== Negative-ion lipid profile of liver from 7-day-old normal-birth-weight male piglets (Sus scrofa) ==

Liver was collected from one-week-old male piglets of normal birth weight, which serve as controls in a study of intrauterine growth restriction and its effects on the liver. Lipids were extracted with MTBE and methanol and measured by targeted liquid chromatography–tandem mass spectrometry in negative-ion mode, which favours acidic phospholipids, fatty acids and bile acids. Phospholipid species are named by their two fatty acyl chains.

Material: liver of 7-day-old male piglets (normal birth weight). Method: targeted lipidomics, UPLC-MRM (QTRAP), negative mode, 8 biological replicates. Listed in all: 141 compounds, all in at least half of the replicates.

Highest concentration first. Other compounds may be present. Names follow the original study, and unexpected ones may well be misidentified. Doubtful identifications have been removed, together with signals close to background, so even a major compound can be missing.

- PC 18:0_18:2
- PC 16:0_18:2
- PC 16:0_18:1
- PS 18:0_22:6
- PC 18:0_20:4
- PC 18:0_18:1
- PC 16:0_16:0
- PE 18:0_20:4
- PE 18:0_18:2
- PC 16:0_20:4
- PE 18:0_22:6
- PS 18:0_20:4
- PS 18:0_18:1
- PS 18:0_18:2
- PC 18:1_18:2
- Taurochenodeoxycholic acid
- PE 16:0_22:6
- PC 18:2_18:2
- PC 16:0_22:6
- PE O-16:1_20:4
- PC 18:0_22:6
- PC 16:0_16:1
- PI 18:0_20:4
- PC 16:0_18:0
- PC 18:1_20:4
- PE 18:0_18:1
- PS 18:0_20:3
- PE 18:1_18:2
- PS 18:0_22:5
- PE 16:0_20:4
- PC 16:1_18:2
- Taurocholic acid
- PE 18:1_18:1
- PC 18:0_20:3
- PE O-18:1_20:4
- PE 16:0_18:1
- PE 16:0_18:2
- PE 18:2_18:2
- PE 18:0_22:5
- Glycocholic acid
- PC 16:0_22:5
- PC 16:0_20:3
- PE 18:0_22:4
- PE O-16:1_22:5
- PE 18:1_22:6
- PC 18:0_22:5
- PS 16:0_18:1
- PS 16:0_22:6
- PE O-18:1_18:2
- PC 18:0_22:4
- PC 16:0_18:3
- PC 14:0_18:2
- PA 18:0_20:4
- PS 18:0_22:4
- Stearic acid
- PE O-18:1_22:5
- PG 18:0_18:1
- PE O-16:1_22:6
- Palmitic acid
- PC 18:1_22:6
- PI 16:0_20:4
- PC 14:0_16:0
- PE O-16:0_20:4
- PE O-16:1_18:1
- PE 16:0_22:5
- PE O-18:1_22:6
- PI 18:0_18:2
- Capric acid
- LPI 18:0
- PE O-18:1_22:4
- PS 16:0_18:0
- FA 18:1
- PS 16:0_20:4
- PI 18:1_20:4
- PE 18:1_20:4
- PA 18:0_22:6
- PA 16:0_18:1
- PG 18:0_18:2
- PE 18:0_20:5
- PE O-18:1_18:1
- FA 20:4
- PA 16:0_18:2
- PA 16:0_20:4
- PE O-16:0_18:2
- FA 18:2
- PE O-18:0_20:4
- PI 18:1_18:1
- PA 18:0_18:1
- PC 16:0_20:5
- PA 18:1_18:1
- PE O-16:0_18:1
- PI 18:1_18:2
- PI 18:0_20:3
- PE 16:0_18:0
- PG 16:0_18:1
- PI 16:0_18:2
- PI 18:0_18:1
- PI 16:0_18:1
- PA 16:0_18:0
- PS 16:0_18:2
- PE O-16:0_22:4
- PE 16:0_16:0
- PA 18:1_18:2
- Glycochenodeoxycholic acid
- PI 16:0_20:3
- Behenic acid
- FA 22:6
- FA 22:4
- PG 16:0_18:2
- PI 18:0_22:4
- PE O-18:0_18:1
- FA 22:5
- PI 18:0_22:5
- FA 20:5
- LPI 16:0
- LPI 18:1
- FA 20:2
- LPS 20:4
- FA 20:1
- PE O-18:0_22:4
- Heptadecanoic acid
- LPI 20:4
- Myristic acid
- LPS 18:0
- FA 20:3
- PI 18:0_22:6
- Pentadecanoic acid
- FA 24:1
- Lignoceric acid
- PI 16:0_18:0
- FA 16:1
- FA 18:3
- PI 16:0_22:6
- LPI 18:2
- LPS 18:1
- Chenodeoxycholic acid
- LPA 16:0
- LPA 18:2
- LPA 18:1
- LPA 20:4
- LPA 18:0

Phosphatidylcholines dominate, mostly with a saturated 16:0 or 18:0 chain paired with linoleate, oleate or arachidonate. Phosphatidylserine and phosphatidylethanolamine carry much of the docosahexaenoate (22:6) and arachidonate, as is typical of membrane phospholipids with 18:0 at the first position. Taurine conjugates lead the bile acids, with taurochenodeoxycholic acid ahead of taurocholic and glycocholic acid.